Title: Shoot lipid response to tunicamycin in Arabidopsis thaliana ire1a ire1b double-mutant seedlings (positive-mode LC-MS)

Seedlings of an Arabidopsis thaliana ire1a ire1b double mutant, which lacks both IRE1 sensors of the unfolded protein response, were grown for 14 days in vitro on medium with tunicamycin or with the DMSO solvent alone. Tunicamycin blocks N-linked glycosylation in the endoplasmic reticulum and causes ER stress. Apolar shoot extracts were profiled by reverse-phase LC-MS in positive ion mode.

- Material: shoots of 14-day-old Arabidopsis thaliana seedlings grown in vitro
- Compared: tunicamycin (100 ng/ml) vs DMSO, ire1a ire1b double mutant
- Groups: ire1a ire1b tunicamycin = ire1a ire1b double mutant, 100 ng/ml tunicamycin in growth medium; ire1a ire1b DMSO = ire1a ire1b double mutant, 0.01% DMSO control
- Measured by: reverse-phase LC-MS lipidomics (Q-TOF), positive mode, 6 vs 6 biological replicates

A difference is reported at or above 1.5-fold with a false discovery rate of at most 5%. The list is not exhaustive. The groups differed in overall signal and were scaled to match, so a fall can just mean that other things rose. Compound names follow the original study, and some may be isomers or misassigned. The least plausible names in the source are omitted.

Of 135 compounds tested, 32 were higher and 7 lower in “ire1a ire1b tunicamycin” than in “ire1a ire1b DMSO”.

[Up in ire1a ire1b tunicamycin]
- TG 18:1_20:1_22:1 [12×, 6/6 agree]
- TG 18:1_20:0_20:1 [11×, 6/6 agree]
- TG 18:1_18:1_22:1 or TG 18:1_20:1_20:1 [8.4×, 6/6 agree]
- TG 18:1_18:1_20:1 [7.2×, 6/6 agree]
- TG 18:0_18:1_20:1 [6.8×, 6/6 agree]
- TG 18:3_20:1_20:1 or TG 18:2_18:2_22:1 [6.5×, 6/6 agree]
- TG 18:1_18:2_20:1 [5.4×, 6/6 agree]
- TG 18:2_18:2_20:1 [5.2×, 6/6 agree]
- TG 18:1_18:2_22:1 or TG 18:2_20:1_20:1 [4.8×, 6/6 agree]
- TG 16:0_18:1_20:0 or TG 18:0_18:0_18:1 [4.6×, 6/6 agree]
- TG 18:2_18:3_22:1 [4.2×, 6/6 agree]
- TG 18:2_20:1_22:1 [4.2×, 6/6 agree]
- TG 18:2_18:3_20:1 [3.8×, 6/6 agree]
- SQDG 16:0_18:2 [2.6×, 6/6 agree]
- SQDG 16:0_18:1 [2.3×, 6/6 agree]
- PG 34:1 [2.3×, 6/6 agree]
- Cer 18:1;O3/26:0;O [2.2×, 6/6 agree]
- TG 18:3_18:3_20:1 [2.2×, 6/6 agree]
- TG 18:2_18:3_20:0 [2.1×, 5/5 agree]
- SQDG 16:0_18:3 [2×, 6/6 agree]
- PE 36:5 [1.9×, 6/6 agree]
- PG 32:0 [1.9×, 6/6 agree]
- SQDG 18:2_18:3 [1.9×, 6/6 agree]
- PE 36:3 [1.9×, 6/6 agree]
- TG 18:0_18:1_18:1 [1.8×, 6/6 agree]
- PE 34:3 [1.8×, 6/6 agree]
- DGDG 18:0_18:3 [1.7×, 6/6 agree]
- Cer 18:1;O3/24:0 [1.7×, 6/6 agree]
- PE 34:2 [1.7×, 6/6 agree]
- DGDG 16:0_18:3 [1.6×, 6/6 agree]
- PE 36:4 [1.6×, 6/6 agree]
- PE 36:2 [1.5×, 6/6 agree]

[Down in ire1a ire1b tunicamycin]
- Plastochromanol-8 [5.3×, 6/6 agree]
- TG 16:0_18:0_18:0 [2×, 6/6 agree]
- PC 32:1 [1.9×, 6/6 agree]
- TG 18:1_18:1_18:2 [1.8×, 6/6 agree]
- TG 16:0_16:0_18:0 [1.7×, 6/6 agree]
- TG 18:1_18:1_18:1 [1.7×, 6/6 agree]
- PC 34:6 [1.7×, 6/6 agree]

The largest rises are triacylglycerols carrying 20:1 or 22:1 chains, fatty acids characteristic of Arabidopsis seed oil, together with smaller increases in PE, PG and SQDG species. Tunicamycin strongly stunts seedling growth, so part of the difference may reflect delayed development, such as incomplete breakdown of seed oil, rather than a direct effect of ER stress.